## Metabolites in main-stem shoot apices of melon (Cucumis melo 'Yangjiaocui-QX') sprayed with ethephon or water, negative-mode LC-MS

Ethephon is a compound that releases ethylene once inside plant tissue. In cucurbits, ethylene steers developing flowers away from male fates. This melon line is andromonoecious and normally forms bisexual flowers only on lateral branches, but spraying the main-stem apex with ethephon at the four-to-six internode stage induces bisexual flowers on the main stem. Shoot apices were collected with the visible leaves removed, and apices from several plants were pooled into each sample before methanol-water extraction.

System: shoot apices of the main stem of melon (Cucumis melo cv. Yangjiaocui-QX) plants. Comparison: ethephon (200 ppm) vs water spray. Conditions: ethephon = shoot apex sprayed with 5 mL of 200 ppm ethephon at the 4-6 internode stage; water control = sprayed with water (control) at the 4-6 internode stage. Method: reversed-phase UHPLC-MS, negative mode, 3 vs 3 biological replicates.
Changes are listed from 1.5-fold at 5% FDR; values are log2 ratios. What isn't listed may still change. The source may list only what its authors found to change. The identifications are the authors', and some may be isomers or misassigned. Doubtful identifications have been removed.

Of 7 compounds compared, 1 was higher and 1 lower in “ethephon” than in “water control”.

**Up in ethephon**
  Shikimic acid; +0.8, q=0.009

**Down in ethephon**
  4-Hydroxycinnamic acid; -0.9, q=0.005

Shikimic acid, the precursor of the aromatic amino acids, is higher after ethephon. 4-Hydroxycinnamic acid (p-coumaric acid), an early phenylpropanoid made from those amino acids, is lower. Only a small set of annotated compounds was measured in this mode, so these two changes say little about the apex metabolome as a whole.